== Shoot polar metabolites of Lotus japonicus after NaCl raised stepwise to 100 mM versus no salt ==

Lotus japonicus Gifu plants grown in soil received 50 mM NaCl from day 8, increased to 100 mM from day 12, and were harvested at 28 days alongside unsalted plants. The polar fraction of whole-shoot extracts was analysed by GC-TOF-MS. Gradual salt increase lets plants acclimate to a final dose that would be more damaging if applied abruptly.

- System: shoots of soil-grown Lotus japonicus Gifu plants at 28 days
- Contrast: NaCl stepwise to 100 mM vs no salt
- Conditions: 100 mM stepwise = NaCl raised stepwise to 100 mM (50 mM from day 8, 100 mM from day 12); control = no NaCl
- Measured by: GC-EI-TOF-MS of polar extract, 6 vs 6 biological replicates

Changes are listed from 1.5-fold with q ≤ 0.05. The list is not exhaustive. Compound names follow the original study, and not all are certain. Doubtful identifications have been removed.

Of 55 compounds compared, 9 were higher and 13 lower in “100 mM stepwise” than in “control”.

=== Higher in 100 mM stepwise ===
Proline: 29×; Pipecolic acid: 4.6×; Serine: 3.9×; Oxalic acid: 3.8×; Maltose: 3.4×; Threonine: 2.5×; Glycine: 2.2×; Trehalose: 1.7×; myo-Inositol: 1.6×.

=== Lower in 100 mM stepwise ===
Malonic acid: 18×; Glutamine: 9.2×; Malic acid: 6.9×; Asparagine: 4.4×; Phosphate: 4×; Aspartic acid: 3.7×; Citric acid: 2.6×; Fumaric acid: 2.3×; Succinic acid: 2.3×; Glutamic acid: 2×; Glucose 6-phosphate: 1.6×; Tyrosine: 1.6×; Threonic acid: 1.6×.

Proline increases about 29-fold, and serine, glycine, threonine and pipecolic acid also accumulate. The amides glutamine and asparagine fall markedly along with aspartic acid. Malonic acid is lower, as are malic, citric and other TCA-cycle acids, and maltose is higher.